**MG 20:3**

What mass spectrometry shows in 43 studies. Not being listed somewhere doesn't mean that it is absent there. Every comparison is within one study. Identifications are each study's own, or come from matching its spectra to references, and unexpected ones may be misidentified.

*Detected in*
- blood plasma (Homo sapiens)  8 studies
- blood serum (Mus musculus)  7 studies
- blood serum (Homo sapiens)  4 studies
- breast milk (Homo sapiens)  2 studies
- cecal contents (Mus musculus)  2 studies
- blood plasma (Mus musculus)  2 studies
- liver (Mus musculus)  2 studies
- quadriceps muscle (Mus musculus)  2 studies
- brain (Mus musculus)  2 studies
- colostrum (Homo sapiens)  1 study
- bronchial epithelial lining fluid (Homo sapiens)  1 study
- Ramos cells (Homo sapiens)  1 study
- feces (Homo sapiens)  1 study
- PC-3M cells (Homo sapiens)  1 study
- skin (Homo sapiens)  1 study
- patient-derived xenograft tumor (Homo sapiens with Mus musculus)  1 study
- breast tumor (Homo sapiens)  1 study
- glioblastoma xenograft (Homo sapiens with Mus musculus)  1 study
- pancreas (Homo sapiens)  1 study
- Panc 10.05 cells (Homo sapiens)  1 study
- MSIE cells (Mus musculus)  1 study
- gastrocnemius muscle (Mus musculus)  1 study
- milk (Mus musculus)  1 study
- lung (Mus musculus)  1 study
- epididymal white adipose tissue (Mus musculus)  1 study
- skeletal muscle (Mus musculus)  1 study
- visceral white adipose tissue (Mus musculus)  1 study
- embryonic stem cells (Mus musculus)  1 study
- prostate (Mus musculus)  1 study
- placenta (Mus musculus)  1 study
- fetal serum (Mus musculus)  1 study
- striatum (Mus musculus)  1 study
- heart (Mus musculus)  1 study
- feces (Mus musculus)  1 study
- blood serum (Sus scrofa)  1 study

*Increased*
- transplant recipients at acute GvHD onset vs healthy sibling donors — EDTA blood plasma of adults — 2× (n=12)
- acute wound edge day 7 vs unwounded skin — skin biopsies from the lower leg of older human adults — 1.7× (n=13)
- chronic venous ulcer edge vs unwounded skin — skin biopsies from the lower leg of older human adults — 4.1× (n=9)

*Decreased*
- calorie restriction (fasted overnight) vs ad libitum feeding (not fasted) — blood serum of 87-week-old female C57BL/6J mice — 3.1× (n=8)
- calorie restriction in two meals (fasted overnight) vs ad libitum feeding (not fasted) — blood serum of 87-week-old female C57BL/6J mice — 2.1× (n=8)
- ERRα knockout vs wild type — hearts of 15-week-old male FVB mice — 1.7× (n=8)
- PDAC tumor vs non-tumor pancreatic tissue — pancreatic tissue from patients with pancreatic ductal adenocarcinoma — 5.4× (n=33)